== N-Acetyl-beta-alanine ==

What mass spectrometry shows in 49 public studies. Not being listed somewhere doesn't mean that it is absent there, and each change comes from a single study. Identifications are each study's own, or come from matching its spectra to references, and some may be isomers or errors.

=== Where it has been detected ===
- blood plasma (Homo sapiens) — 13 studies
- blood serum (Homo sapiens) — 7 studies
- blood serum (Mus musculus) — 6 studies
- urine (Homo sapiens) — 3 studies
- feces (Homo sapiens) — 3 studies
- cecal contents (Mus musculus) — 2 studies
- feces (Mus musculus) — 2 studies
- blood plasma (Mus musculus) — 2 studies
- brain (Mus musculus) — 2 studies
- taproot (Beta vulgaris) — 1 study
- whole body (Drosophila melanogaster) — 1 study
- head (Drosophila melanogaster) — 1 study
- feces (Felis catus) — 1 study
- colostrum (Homo sapiens) — 1 study
- glioblastoma xenograft (Homo sapiens with Mus musculus) — 1 study
- ISE6 cells (Ixodes scapularis) — 1 study
- ISE6 cells (Ixodes scapularis with Anaplasma phagocytophilum) — 1 study
- ISE6 cells (Ixodes scapularis with Borrelia burgdorferi) — 1 study
- ISE6 cells (Ixodes scapularis with Rickettsia buchneri) — 1 study
- seed (Medicago truncatula) — 1 study
- embryonic stem cells (Mus musculus) — 1 study
- placenta (Mus musculus) — 1 study
- fetal serum (Mus musculus) — 1 study
- quadriceps muscle (Mus musculus) — 1 study
- urine (Mus musculus) — 1 study
- striatum (Mus musculus) — 1 study
- grain (Oryza sativa) — 1 study
- cecal content (Rattus norvegicus) — 1 study
- blood serum (Rattus norvegicus) — 1 study
- blood serum (Sus scrofa) — 1 study

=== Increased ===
- stroke ipsilateral vs sham, 1 day — brain tissue (cortex, hippocampus and thalamus) of male C57BL/6J mice — 1.9-fold (n=6)
- stroke ipsilateral vs sham, 2 weeks — brain tissue (cortex, hippocampus and thalamus) of male C57BL/6J mice — 1.6-fold (n=6)
- KMT9α siRNA knockdown vs control siRNA (72 h) — human PC-3M prostate cancer cells — quantified only in KMT9α knockdown (n=6)

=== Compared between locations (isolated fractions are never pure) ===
- ipsilateral vs contralateral hemisphere, 1 day after stroke — brain tissue (cortex, hippocampus and thalamus) of male C57BL/6J mice — 1.9-fold higher (n=7)